Acetobacter fabarum growth in Lactococcus lactis-fermented cow milk whey, 72 h vs mock

Cow milk was first fermented by Lactococcus lactis isolates from kefir, and the cell-free spent whey was then inoculated with Acetobacter fabarum kefir isolates or mock-inoculated and kept at 30 °C for 72 hours. Acetobacter species are acetic acid bacteria that oxidize sugars and alcohols incompletely, typically converting glucose to gluconic acid. The comparison shows which extracellular metabolites these bacteria produce or consume from what the lactococci leave behind.

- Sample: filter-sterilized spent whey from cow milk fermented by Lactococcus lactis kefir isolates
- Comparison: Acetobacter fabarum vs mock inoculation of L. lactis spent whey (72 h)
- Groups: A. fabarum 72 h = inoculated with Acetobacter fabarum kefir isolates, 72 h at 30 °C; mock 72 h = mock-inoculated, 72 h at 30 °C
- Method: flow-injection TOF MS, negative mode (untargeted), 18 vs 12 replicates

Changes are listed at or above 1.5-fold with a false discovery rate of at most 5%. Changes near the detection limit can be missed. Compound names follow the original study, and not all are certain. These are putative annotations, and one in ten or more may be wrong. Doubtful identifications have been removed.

Of 38 compounds compared, 3 were higher and 3 lower in “A. fabarum 72 h” than in “mock 72 h”.

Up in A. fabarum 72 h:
name	factor	same direction in
Gluconic acid	5x	18/18
2-Isopropylmalic acid	2.3x	18/18
Leucine	1.6x	18/18

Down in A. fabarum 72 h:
metabolite	factor	same direction in
Proline	7.3x	18/18
Aspartic acid	1.9x	18/18
Uric acid	1.6x	18/18

Gluconic acid rises most strongly, in line with the periplasmic glucose oxidation characteristic of Acetobacter, while proline and aspartic acid fall, pointing to their use as nutrients. Flow-injection mass spectrometry cannot separate isomers, so the gluconic acid signal may include other hexonic acids of the same mass, and leucine cannot be told apart from isoleucine.